# Rumen fluid metabolites in Hu lambs fed Ligilactobacillus salivarius KS1018 at high dose versus unsupplemented lambs, positive-ion LC-MS

Male Hu lambs were given 1.5 × 10^9 CFU per day of Ligilactobacillus salivarius KS1018 for 56 days, or no probiotic. This lactic acid bacterium was originally isolated from the rumen of Duolang sheep. Rumen fluid was sampled by orogastric tube before morning feeding and analysed by untargeted reversed-phase LC-MS in positive ion mode. Annotations are putative.

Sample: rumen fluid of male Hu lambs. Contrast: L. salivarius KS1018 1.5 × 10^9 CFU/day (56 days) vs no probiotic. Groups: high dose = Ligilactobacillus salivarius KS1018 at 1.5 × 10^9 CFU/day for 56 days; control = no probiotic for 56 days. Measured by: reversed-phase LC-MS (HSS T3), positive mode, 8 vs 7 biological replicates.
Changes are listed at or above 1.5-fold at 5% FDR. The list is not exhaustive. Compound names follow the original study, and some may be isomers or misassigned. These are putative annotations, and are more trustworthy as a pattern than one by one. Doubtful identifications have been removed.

Of 98 compounds tested, 3 were higher and 7 lower in “high dose” than in “control”.

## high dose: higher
Glycitein; 11x, q=0.008
Val-Leu; 3x, q=0.04
Lys-Val; 2.6x, q=0.04

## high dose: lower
Phenethylamine; 7x, q=0.03
Tyramine; 3.8x, q=0.008
Gly-Phe; 3.1x, q=0.04
Biotin; 1.8x, q=0.04
Isoleucine; 1.6x, q=0.04
Tyrosine; 1.6x, q=0.04
Tryptophan; 1.5x, q=0.04

Phenethylamine and tyramine, the decarboxylation products of phenylalanine and tyrosine, are lower in supplemented lambs. Tyrosine, tryptophan and isoleucine are also modestly lower. Glycitein is a soy isoflavone that enters with the feed, so its level reflects both intake and microbial processing of dietary isoflavones.